Metabolites of cultured Vibrio harveyi cells by negative-ion reverse-phase LC-MS

Vibrio harveyi is a marine bacterium that causes disease in farmed fish and shellfish. Untreated cells were grown under standard laboratory conditions, pelleted, washed in saline and extracted with cold methanol/acetonitrile/water. The extracts were profiled by reverse-phase UPLC coupled to high-resolution mass spectrometry in negative ion mode.

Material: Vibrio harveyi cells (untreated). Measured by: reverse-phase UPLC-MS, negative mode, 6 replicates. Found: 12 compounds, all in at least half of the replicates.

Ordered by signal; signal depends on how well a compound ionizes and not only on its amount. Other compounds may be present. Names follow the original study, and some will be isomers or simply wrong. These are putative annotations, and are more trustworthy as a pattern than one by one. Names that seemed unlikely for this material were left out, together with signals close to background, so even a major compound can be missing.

| rank | compound | seen in |
| --- | --- | --- |
| 1 | PE 14:0_18:1 | 6/6 |
| 2 | LPE 16:0 | 6/6 |
| 3 | Pyroglutamic acid | 6/6 |
| 4 | Phenylalanine | 6/6 |
| 5 | Citric acid | 6/6 |
| 6 | Tyrosine | 6/6 |
| 7 | Guanosine | 6/6 |
| 8 | FAD | 6/6 |
| 9 | Uracil | 6/6 |
| 10 | CMP | 5/6 |
| 11 | Fumaric acid | 6/6 |
| 12 | Ribose 5-phosphate | 3/6 |

Phosphatidylethanolamine and its lyso form give by far the strongest signals, in line with PE being the main membrane phospholipid of Gram-negative bacteria. Ionisation efficiency differs greatly between compound classes, so signal strength here is not a guide to relative amounts.